**Primary metabolites in blood serum of cancer-free adults from a cancer screening trial**

Serum was collected from participants in a large US screening trial for prostate, lung, colorectal and ovarian cancer. These participants did not develop pancreatic cancer and served as matched controls. Amino acids, organic acids, vitamins, bile acids and lysophospholipids were profiled by liquid chromatography with positive-mode mass spectrometry.

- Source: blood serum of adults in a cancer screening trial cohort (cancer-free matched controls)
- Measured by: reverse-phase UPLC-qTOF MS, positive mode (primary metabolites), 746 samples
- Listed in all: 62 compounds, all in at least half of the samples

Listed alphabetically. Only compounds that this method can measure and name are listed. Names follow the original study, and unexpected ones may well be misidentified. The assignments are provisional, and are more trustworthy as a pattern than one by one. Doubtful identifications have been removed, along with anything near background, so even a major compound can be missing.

- 1-Methyladenosine
- 1-Methylnicotinamide
- 4-Hydroxybenzoic acid
- 4-Pyridoxic acid
- ADMA
- Arginine
- Ascorbic acid
- Caffeine
- CAR 12:0
- CAR 2:0
- Carnitine
- Choline
- Citric acid
- Cortisol
- Creatine
- Cystine
- Deoxycarnitine
- Deoxycholic acid
- EPA
- Glucose
- Glutamic acid
- Glutamine
- Glutarylcarnitine
- Glycerophosphocholine
- Glycocholic acid
- Guanosine
- Histidine
- Inosine
- Isocitric acid
- Leucine
- LPC 14:0
- LPC 15:0
- LPC 16:0
- LPC 16:1
- LPC 17:0
- LPC 17:1
- LPC 18:0
- LPC 18:2
- LPC 20:2
- LPC 20:3
- LPC 20:4
- LPC 22:5
- LPC 22:6
- LPE 16:0
- LPE 18:0
- LPE 18:1
- LPE 18:2
- LPE 20:4
- Methionine
- Methylhistidine
- N-Acetylneuraminic acid
- N6,N6,N6-Trimethyllysine
- Nicotinamide
- Pantothenic acid
- Paraxanthine
- Phenylacetylglutamine
- Pipecolic acid
- Taurine
- Theobromine
- Trigonelline
- Tryptophan
- Uric acid

Some detected compounds reflect gut bacterial activity. Deoxycholic acid is a secondary bile acid formed by gut bacteria from cholic acid, and phenylacetylglutamine derives from bacterial breakdown of phenylalanine. Dietary markers such as caffeine, paraxanthine, theobromine and trigonelline point to coffee, tea and cocoa intake.